**Ovarian metabolites in dogs given folic acid supplements versus unsupplemented controls (positive-ion LC-MS)**

Ovaries from female dogs given folic acid supplements were compared with those from unsupplemented controls by untargeted reversed-phase LC-MS/MS in positive ionization mode. Folic acid is a synthetic folate that feeds one-carbon metabolism, supporting DNA synthesis and methylation.

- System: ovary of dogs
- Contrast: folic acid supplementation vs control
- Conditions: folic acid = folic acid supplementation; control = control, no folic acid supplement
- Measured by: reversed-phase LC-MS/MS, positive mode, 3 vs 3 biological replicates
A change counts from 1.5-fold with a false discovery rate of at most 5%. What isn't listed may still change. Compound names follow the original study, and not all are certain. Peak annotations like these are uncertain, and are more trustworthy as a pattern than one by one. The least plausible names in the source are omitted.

Of 69 compounds tested, none was higher and 1 lower in “folic acid” than in “control”.

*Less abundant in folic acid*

| Molecule | Factor |
| --- | --- |
| 17alpha-Hydroxyprogesterone | 7x |

The compound that passes the test, 17alpha-hydroxyprogesterone, is an intermediate in ovarian steroidogenesis on the path from progesterone to androgens and oestrogens, and it is lower with supplementation. Ovarian steroid levels swing widely across the oestrous cycle, and cycle stage is not described for these dogs, so this difference may partly reflect stage rather than supplementation.